**Hemocyanin knockdown versus control RNAi in Pacific white shrimp (Penaeus vannamei) hepatopancreas metabolites**

Hemocyanin is the copper-containing oxygen carrier of shrimp hemolymph and also acts in immunity. It belongs to the same protein family as phenoloxidase, the enzyme that turns tyrosine-derived phenols into melanin during immune defense. Shrimp were injected with dsRNA targeting the hemocyanin gene or with control dsRNA against EGFP. Hepatopancreas metabolites were then profiled by gas chromatography–mass spectrometry. In this study, knockdown lowered phenylalanine and tyrosine and raised phenoloxidase activity, indicating that hemocyanin restrains phenoloxidase activation rather than promoting it.

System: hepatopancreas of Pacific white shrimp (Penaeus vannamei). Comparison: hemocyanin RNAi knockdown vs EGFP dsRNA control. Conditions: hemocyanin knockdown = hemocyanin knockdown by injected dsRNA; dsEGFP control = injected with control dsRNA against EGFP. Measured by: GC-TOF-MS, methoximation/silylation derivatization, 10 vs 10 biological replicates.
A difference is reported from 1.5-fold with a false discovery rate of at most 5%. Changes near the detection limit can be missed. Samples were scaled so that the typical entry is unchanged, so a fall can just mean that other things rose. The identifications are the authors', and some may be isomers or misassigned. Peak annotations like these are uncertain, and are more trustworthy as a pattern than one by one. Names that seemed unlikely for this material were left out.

Of 114 compounds compared, 6 were higher and 8 lower in “hemocyanin knockdown” than in “dsEGFP control”.

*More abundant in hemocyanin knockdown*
Urea: 4.3-fold, 10/10 agree; Lactic acid: 3.7-fold, 9/10 agree; Ornithine: 2.7-fold, 10/10 agree; Ketoleucine: 2.5-fold, 8/10 agree; 3-Phosphoglyceric acid: 2.3-fold, 9/10 agree; Cholesterol: 2-fold, 9/10 agree.

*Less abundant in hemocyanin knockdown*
Tyramine: 25-fold, 10/10 agree; Trehalose: 11-fold, 10/10 agree; Lauric acid: 3.5-fold, 10/10 agree; Behenic acid: 3.1-fold, 10/10 agree; Oleic acid: 2.7-fold, 10/10 agree; Glyceric acid: 2.4-fold, 10/10 agree; Lignoceric acid: 2.2-fold, 10/10 agree; Pentadecanoic acid: 2.2-fold, 9/10 agree.

Tyramine, the decarboxylation product of tyrosine, shows the strongest drop after knockdown, and trehalose also falls sharply. Urea and ornithine rise together, and several saturated and monounsaturated fatty acids are lower.